# Polar metabolites in human breast milk from healthy lactating women (negative-mode LC-MS)

Breast milk from healthy lactating women was profiled as the control group in a study of lactational mastitis in remission. Small molecules were extracted with acetonitrile/methanol and separated on a reverse-phase column, then detected in negative ion mode. Human milk oligosaccharides are complex sugars built on lactose that infants cannot digest. They feed gut bacteria, and which fucosylated forms a woman makes depends on her secretor and Lewis genotype.

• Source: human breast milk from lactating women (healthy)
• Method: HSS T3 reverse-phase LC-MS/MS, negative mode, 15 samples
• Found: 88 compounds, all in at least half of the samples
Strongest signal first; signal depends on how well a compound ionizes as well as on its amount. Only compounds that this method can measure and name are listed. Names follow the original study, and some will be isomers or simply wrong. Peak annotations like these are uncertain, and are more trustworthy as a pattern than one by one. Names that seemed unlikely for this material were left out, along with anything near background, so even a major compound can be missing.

• Citric acid
• 2'-Fucosyllactose
• 9-HODE
• Docosahexaenoic acid
• Docosapentaenoic acid
• Glucose
• Lacto-N-fucopentaose III
• Lacto-N-tetraose
• 9,10-DiHOME
• Sialyllacto-N-neotetraose c
• 3-Hydroxydodecanoic acid
• Lactodifucotetraose
• Uridine
• LPE 22:6
• Hippuric acid
• N-Acetylneuraminic acid
• Succinic acid
• p-Cresol sulfate
• LPA 18:2
• Malic acid
• 3-Hydroxyoctanoic acid
• LPI 18:0
• LPI 20:4
• 2-Oxoglutaric acid
• Cortisone
• LPA 16:0
• Lacto-N-neotetraose
• Suberic acid
• 4-Hydroxyphenyllactic acid
• 2-Hydroxybutyric acid
• UDP-N-acetylgalactosamine
• Lacto-N-fucopentaose I
• FA 22:4
• UMP
• 6'-Sialyllactose
• Palmitic acid
• Inositol
• LPS 18:0
• Threonic acid
• LPI 18:1
• Glycolic acid
• LPE 18:1
• LPS 18:1
• Phenylalanine
• Taurine
• Glutaric acid
• LPA 18:1
• Phosphate
• Pseudouridine
• Glycerol 3-phosphate
• 4-Pyridoxic acid
• Ketoleucine
• Xanthosine
• LPC 16:1
• 1-Methyluric acid
• Methylmalonic acid
• Adipic acid
• 3-Methyl-2-oxovaleric acid
• Aspartic acid
• Serine
• Thr-Leu
• N2,N2-Dimethylguanosine
• LPE 18:0
• LPA 18:0
• 2-Hydroxy-3-methylpentanoic acid
• Gln-Val
• 4-Hydroxybenzoic acid
• Thr-Ile
• Phosphoethanolamine
• Ser-Leu
• Indolelactic acid
• Gly-Ile
• Gly-Phe
• 2-Hydroxyisocaproic acid
• Ascorbic acid
• 3,4-Dihydroxyphenylacetic acid
• Ala-Gly
• Hexanoylglycine
• 2-Methylbutyrylglycine
• Leu-Ile
• Val-Ile
• Orotic acid
• N-Acetylphenylalanine
• 3-Methylxanthine
• N-Acetylleucine
• Tiglylglycine
• Acetylglycine
• Glu-Phe

Citric acid ranks near the top, alongside human milk oligosaccharides such as 2'-fucosyllactose, lacto-N-tetraose and lacto-N-fucopentaose III. Long-chain fatty acids such as docosahexaenoic acid are also prominent. Hippuric acid and p-cresol sulfate are diet- and gut-microbe-derived compounds that can pass into milk.